== 2-Phosphoglyceric acid ==

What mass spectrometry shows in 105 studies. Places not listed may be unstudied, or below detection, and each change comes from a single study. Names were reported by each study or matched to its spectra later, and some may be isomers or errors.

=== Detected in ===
- liver (Mus musculus) | 5 studies
- blood (Homo sapiens) | 4 studies
- heart (Mus musculus) | 4 studies
- cultured cells (Staphylococcus aureus) | 3 studies
- cultured cells (Candida glabrata) | 2 studies
- cultured cells (Escherichia coli) | 2 studies
- gastrocnemius muscle (Mus musculus) | 2 studies
- blood serum (Mus musculus) | 2 studies
- bone marrow-derived macrophages (Mus musculus) | 2 studies
- longissimus dorsi muscle (Ovis aries) | 2 studies
- salivary gland (Aedes aegypti) | 1 study
- leaf (Arabidopsis thaliana) | 1 study
- mycelium (Aspergillus fumigatus) | 1 study
- cultured cells (Bacillus siamensis) | 1 study
- whole larva (Bombyx mori) | 1 study
- milk (Bos grunniens) | 1 study
- milk (Bos taurus) | 1 study
- milk (Bubalus bubalis) | 1 study
- milk (Camelus bactrianus) | 1 study
- milk (Capra hircus) | 1 study
- uterus (Capra hircus) | 1 study
- sperm (Crassostrea gigas) | 1 study
- oocytes (Crassostrea gigas) | 1 study
- CHO cells (Cricetulus griseus) | 1 study
- needle (Cryptomeria fortunei) | 1 study
- intestinal contents (Cyprinus carpio) | 1 study
- larva (Danio rerio) | 1 study
- larva (Danio rerio with Streptococcus pneumoniae) | 1 study
- mycelium (Diaporthe nobilis with Bacillus velezensis) | 1 study
- brain (Eleutheronema tetradactylum) | 1 study
- liver (Eleutheronema tetradactylum) | 1 study
- cultured cells (Enterococcus faecalis) | 1 study
- milk (Equus asinus) | 1 study
- milk (Equus caballus) | 1 study
- cecal contents (Gallus gallus) | 1 study
- subcutaneous adipose tissue (Gallus gallus domesticus) | 1 study
- iPSC-derived cardiomyocytes (Homo sapiens) | 1 study
- HONE-1 cells (Homo sapiens) | 1 study
- T47D cells (Homo sapiens) | 1 study
- carotid atherosclerotic plaque (Homo sapiens) | 1 study
- NCI-H28 cells (Homo sapiens) | 1 study
- H1792 cells (Homo sapiens) | 1 study
- HEK293 cells (Homo sapiens) | 1 study
- colon (Homo sapiens) | 1 study
- THLE-2 cells (Homo sapiens) | 1 study
- skin fibroblasts (Homo sapiens) | 1 study
- platelets (Homo sapiens) | 1 study
- A549 cells (Homo sapiens) | 1 study
- A549 cells (Homo sapiens with Alphainfluenzavirus influenzae) | 1 study
- biliary organoids (Homo sapiens) | 1 study
- Hep3B cells (Homo sapiens) | 1 study
- AGS cells (Homo sapiens) | 1 study
- H1975 cells (Homo sapiens) | 1 study
- breast (Homo sapiens) | 1 study
- ciPTEC cells (Homo sapiens) | 1 study
- THP-1 cells (Homo sapiens) | 1 study
- MIA PaCa-2 cells (Homo sapiens) | 1 study
- MCF-7 cells (Homo sapiens) | 1 study
- ciPTEC-14.4 cells (Homo sapiens) | 1 study
- activated T cells (Homo sapiens) | 1 study
- milk (Homo sapiens) | 1 study
- glioblastoma xenograft (Homo sapiens with Mus musculus) | 1 study
- H9 embryonic stem cells (Homo sapiens) | 1 study
- leaf (Hordeum vulgare) | 1 study
- ISE6 cells (Ixodes scapularis) | 1 study
- ISE6 cells (Ixodes scapularis with Anaplasma phagocytophilum) | 1 study
- ISE6 cells (Ixodes scapularis with Borrelia burgdorferi) | 1 study
- ISE6 cells (Ixodes scapularis with Rickettsia buchneri) | 1 study
- cultured cells (Klebsiella pneumoniae) | 1 study
- brown adipocytes (Mus musculus) | 1 study
- tumor-associated macrophages (Mus musculus) | 1 study
- heart left ventricle (Mus musculus) | 1 study
- RAW264.7 cells (Mus musculus) | 1 study
- mammary tumor (Mus musculus) | 1 study
- frontal lobe (Mus musculus) | 1 study
- 4T1 tumor (Mus musculus) | 1 study
- cecal contents (Mus musculus) | 1 study
- liver tumor (Mus musculus) | 1 study
- J2 macrophages (Mus musculus) | 1 study
- J2 macrophages (Mus musculus with Cowpox virus) | 1 study
- skeletal muscle (Mus musculus) | 1 study
- prostate (Mus musculus) | 1 study
- placenta (Mus musculus) | 1 study
- brain (Mus musculus) | 1 study
- striatum (Mus musculus) | 1 study
- quadriceps muscle (Mus musculus) | 1 study
- bone marrow stromal cells (Mus musculus) | 1 study
- cultured cells (Nostoc sp.) | 1 study
- milk (Ovis aries) | 1 study
- cultured cells (Pasteurella multocida) | 1 study
- cultured cells (Proteus mirabilis) | 1 study
- myocardium (Rattus norvegicus) | 1 study
- left ventricle (Rattus norvegicus) | 1 study
- INS-1 cells (Rattus norvegicus) | 1 study
- cultured cells (Saccharomyces cerevisiae) | 1 study
- cultured cells (Salmonella enterica) | 1 study
- leaf (Solanum habrochaites) | 1 study
- glandular trichome (Solanum habrochaites) | 1 study
- leaf (Solanum lycopersicum) | 1 study
- glandular trichome (Solanum lycopersicum) | 1 study
- biofilm (Streptococcus mutans) | 1 study
- cultured cells (Streptococcus pneumoniae) | 1 study
- cultured cells (Streptococcus pyogenes) | 1 study
- embryo (Strongylocentrotus purpuratus) | 1 study
- biceps femoris muscle (Sus scrofa) | 1 study
- milk (Sus scrofa) | 1 study
- cultured cells (Trichosporon asahii) | 1 study
- lake water (microbial community) | 1 study

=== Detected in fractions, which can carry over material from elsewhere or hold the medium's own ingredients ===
- cultured cells, culture medium (Enterococcus faecium) | 1 study

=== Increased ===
- tumour vs adjacent normal tissue, patients over 65, in breast tissue from women with hormone receptor-positive invasive breast cancer: 1.8-fold (n=9)
- uric acid (6400 µmol/L, 48 h) vs MRS medium alone, in conditioned MRS medium of Lacticaseibacillus rhamnosus M2b cultures: quantified only in uric acid (n=6)
- human serum vs RPMI medium, in Staphylococcus aureus strain BPH2819 cells: 2.8-fold (n=6)
- human serum vs RPMI medium, in Staphylococcus aureus strain BPH2900 cells: 2.6-fold (n=6)
- human serum vs RPMI medium, in Staphylococcus aureus strain BPH2947 cells: 1.9-fold (n=6)
- RPMI + galactose vs RPMI + glucose, in cells of Streptococcus pneumoniae blood isolate 4496 (serotype 1): 2.2-fold (n=6)
- RPMI + galactose vs RPMI + glucose, in cells of Streptococcus pneumoniae blood isolate 4559 (serotype 14): 3.8-fold (n=6)
- RPMI + galactose vs RPMI + glucose, in cells of Streptococcus pneumoniae ear isolate 947 (serotype 14): 2.5-fold (n=6)
- tylosin-selected macrolide-resistant strain vs sensitive parent strain, in Streptococcus suis ATCC 700794 cells grown in Todd-Hewitt broth to exponential phase: 5.6-fold (n=6)
- ErbB2 knock-in plus ERRα knockout vs wild type, in hearts of 15-week-old male FVB mice: 2.1-fold (n=8)
- ErbB2 knock-in plus ERRα knockout vs ErbB2 knock-in alone, in hearts of 15-week-old male FVB mice: 1.7-fold (n=8)
- myocardial ischemia-reperfusion (infarct border zone) vs sham, in left ventricular myocardium of male C57BL/6J mice: 2.1-fold (n=8)
- noon (12:00) vs night (2:00) sampling, in phytoplankton from Lake Taihu surface water collected with a 20 µm net: 97-fold (n=4)
- methylation-defective PKM2 (3RK) vs wild-type PKM2, both re-expressed in PKM2 knockout cells, in human MCF-7 breast cancer cells: 1.9-fold (n=4)

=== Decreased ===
- antimycin A plus 2-deoxy-D-glucose (24 h, normoxia) vs serum-free vehicle, in human ciPTEC-14.4 conditionally immortalized proximal tubule epithelial cells: 1.8-fold (n=3)
- pooled human serum vs RPMI medium (2 h), in cells of the clinical Escherichia coli isolate MS14386: 2.1-fold (n=6)
- pooled human serum vs RPMI medium (2 h), in cells of the clinical Escherichia coli isolate MS14387: 3.3-fold (n=5)
- pooled human serum vs RPMI 1640 medium, in cells of Streptococcus pyogenes strain HKU419 (M1T1): 29-fold (n=6)
- pooled human serum vs RPMI 1640 medium, in cells of Streptococcus pyogenes strain 5448 (M1T1): 36-fold (n=6)
- pooled human serum vs RPMI 1640 medium, in cells of Streptococcus pyogenes strain SP444 (M4): 16-fold (n=6)
- pooled human serum vs RPMI 1640 medium, in cells of Streptococcus pyogenes strain PS006 (M28): 450-fold (n=6)
- pooled human serum vs RPMI 1640 medium, in cells of Streptococcus pyogenes strain PS003 (M77): 350-fold (n=6)
- heart failure after myocardial infarction vs sham, in left ventricle of male Sprague-Dawley rats: 2.4-fold (n=6)

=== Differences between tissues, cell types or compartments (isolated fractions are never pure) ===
- glandular trichomes vs leaves, S. habrochaites LA1777, in Solanum habrochaites: 1.8-fold lower (n=3)